Polar metabolites detected by positive-mode LC-MS in blue mussel (Mytilus edulis) post-larvae

Blue mussel larvae were reared in the laboratory until they reached the post-larval stage, either in control conditions or under low, medium or high shipping-noise playback. Pools of whole post-larvae were freeze-dried and extracted, and the water-soluble fraction was analysed by reverse-phase LC-MS/MS in positive ionisation mode. Compounds were putatively identified by library matching, and this page lists the names found across all groups combined.

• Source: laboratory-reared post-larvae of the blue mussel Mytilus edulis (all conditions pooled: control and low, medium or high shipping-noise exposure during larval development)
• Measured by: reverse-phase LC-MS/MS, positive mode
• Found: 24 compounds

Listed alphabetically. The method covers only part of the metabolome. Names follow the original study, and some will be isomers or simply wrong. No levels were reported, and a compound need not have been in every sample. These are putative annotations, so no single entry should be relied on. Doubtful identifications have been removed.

• 5'-Methylthioadenosine
• Adenosine
• AMP
• Aspartic acid
• CAR 2:0
• CAR 3:0
• CAR 4:0
• Carnitine
• Glycerophosphocholine
• Guanosine
• Inosine
• Leucine
• Methionine
• Nicotinic acid
• Pantothenic acid
• Phenylalanine
• Pyroglutamic acid
• Riboflavin
• S-Adenosylhomocysteine
• Trigonelline
• Tryptophan
• Tyrosine
• Uracil
• Uridine

Carnitine appears together with its short-chain acyl forms (acetyl-, propionyl- and butyrylcarnitine), which buffer acyl groups from mitochondrial metabolism. Several nucleosides and the nucleotide AMP are present, as are S-adenosylhomocysteine and 5'-methylthioadenosine, which are by-products of methylation and polyamine synthesis. Trigonelline and riboflavin may come partly from the microalgal diet.